**Small-molecule content of induced sputum from healthy humans (1 to 189 of 379)**

Healthy adult volunteers inhaled nebulised 3% hypertonic saline to induce coughing up of sputum from the lower airways. Sputum was separated from saliva, frozen without processing and profiled by untargeted liquid chromatography–tandem mass spectrometry. Induced sputum carries mucus, inflammatory cells and airway microbes, and can be mixed with some saliva from the mouth.

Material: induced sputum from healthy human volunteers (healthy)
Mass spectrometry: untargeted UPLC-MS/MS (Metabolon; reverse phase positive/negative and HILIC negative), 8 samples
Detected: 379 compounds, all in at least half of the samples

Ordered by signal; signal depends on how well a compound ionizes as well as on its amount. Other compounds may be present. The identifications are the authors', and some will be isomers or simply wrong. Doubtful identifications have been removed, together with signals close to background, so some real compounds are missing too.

1. Arginine
2. 5-Aminopentanoic acid
3. Proline
4. Choline
5. Stearic acid
6. Palmitic acid
7. Phenylalanine
8. Creatine
9. PC 16:0_16:0
10. Theobromine
11. Tyrosine
12. Lysine
13. Urea
14. Phosphate
15. N-Acetylneuraminic acid
16. Glutamic acid
17. Creatinine
18. Uric acid
19. Betaine
20. Citrulline
21. Succinic acid
22. Taurine
23. Lactic acid
24. Alanine
25. Caffeine
26. Leucine
27. Ornithine
28. Glutamine
29. CAR 2:0
30. Aspartic acid
31. Malic acid
32. Hypoxanthine
33. Serine
34. Citric acid
35. Isoleucine
36. Glycine
37. Sulfate
38. PC 16:0_18:1
39. N-Acetylglucosamine or N-Acetylgalactosamine
40. Paraxanthine
41. Histidine
42. Urocanic acid
43. N-Acetylputrescine
44. Phosphocholine
45. Carnitine
46. 2-Hydroxyglutaric acid
47. PC 16:0_16:1
48. Cer 18:1;O2/16:0
49. Putrescine
50. LPC 16:0
51. Glycerophosphocholine
52. Valine
53. MG 16:0
54. Deoxycarnitine
55. Xanthine
56. Glucose
57. Methionine
58. Nicotinic acid
59. PC 16:0_18:2
60. Adenine
61. MG 18:1
62. N-Acetylcadaverine
63. SM 34:1;O2
64. Uridine
65. Imidazolepropionic acid
66. Erythronic acid
67. Glycerol 3-phosphate
68. 2,3-Dihydroxyisovaleric acid
69. Pyroglutamine
70. Arachidic acid
71. 2-Oxoglutaric acid
72. CAR 3:0
73. Tryptophan
74. Sphingosine
75. N-Acetylaspartic acid
76. alpha-Tocopherol
77. Spermidine
78. Hydrocinnamic acid
79. Threonic acid
80. PC 16:0_18:0
81. Inosine
82. Orotic acid
83. Stachydrine
84. Pyruvic acid
85. PC 18:0_18:2
86. Theophylline
87. Malonic acid
88. Glyceric acid
89. Guanidoacetic acid
90. myo-Inositol
91. Uracil
92. Guanine
93. Cer 18:1;O2/18:0
94. Pipecolic acid
95. Glycerophosphoethanolamine
96. 2-Isopropylmalic acid
97. PE P-16:0/18:1
98. PC 18:0_18:1
99. N1,N12-Diacetylspermine
100. PE P-16:0/20:4
101. LPG 18:0
102. DG 16:0_18:1
103. Isovaleric acid
104. trans-4-Hydroxyproline
105. beta-Alanine
106. 7-Methylguanine
107. LPG 16:0
108. Cholesterol
109. LPE 18:0
110. Phosphoethanolamine
111. Sarcosine
112. 2-Hydroxy-3-methylbutyric acid
113. Aconitic acid
114. LPE P-16:0
115. Phenyllactic acid
116. PC 18:1_18:2
117. 4-Hydroxyphenyllactic acid
118. LPC 18:0
119. FA 22:4
120. Formiminoglutamic acid
121. Cer 18:0;O2/16:0
122. LacCer 18:1;O2/16:0
123. LPG 18:1
124. Isovalerylcarnitine
125. Hypaphorine
126. Capric acid
127. PC P-16:0/16:0
128. LPE P-18:0
129. Cadaverine
130. Maltose
131. PC 16:0_20:4
132. PE P-18:0/20:4
133. Piperine
134. MG 18:2
135. PG 16:0_18:1
136. 1,5-Anhydroglucitol
137. PC 18:1_18:1
138. Trigonelline
139. Thr-Phe
140. LPC 18:2
141. N1-Methyl-2-pyridone-5-carboxamide
142. Acesulfame
143. Acetylglycine
144. CAR 4:0
145. SM 18:0;O2/16:0
146. PE 16:0_18:1
147. EPA
148. LPS 18:0
149. Dimethylglycine
150. MG 14:0
151. Cysteinylglycine disulfide
152. Allantoin
153. LPC 16:1
154. Trimethylamine N-oxide
155. 4-Hydroxyphenylacetic acid
156. Undecanoic acid
157. DG 16:0_18:2
158. Phenol sulfate
159. SM 18:1;O2/24:1 or SM 18:2;O2/24:0
160. N-Acetylserine
161. HexCer 18:1;O2/16:0
162. N-Acetylhistidine
163. LPE 16:0
164. Sphinganine
165. Glycerophosphoglycerol
166. 3-Aminoisobutyric acid
167. Ketoleucine
168. PE P-18:0/18:1
169. 3-Hydroxy-3-methylglutaric acid
170. LPE 18:1
171. 3-Methyl-2-oxobutanoic acid
172. CAR 16:0
173. Benzoic acid
174. Glycerol
175. Pro-Gly
176. 2-Hydroxybutyric acid or 2-Hydroxyisobutyric acid
177. N6,N6,N6-Trimethyllysine
178. Cytidine
179. gamma-Glu-Met
180. N-Acetylalanine
181. SM 18:1;O2/18:0
182. 2-Hydroxystearic acid
183. 1-Methyladenosine
184. N-Acetylarginine
185. DG 18:1_18:2
186. PE 18:0_18:2
187. 4-Hydroxyphenylpyruvic acid
188. Leu-Ala
189. PE 18:1_18:1

Arginine, 5-aminopentanoic acid and proline top the list. 5-Aminopentanoic acid, like cadaverine, putrescine and N-acetylputrescine further down, is typically a product of bacterial amino acid breakdown, which fits the passage of sputum through the mouth. The methylxanthines caffeine, theobromine and paraxanthine are dietary in origin; these samples were not necessarily taken in the fasted state.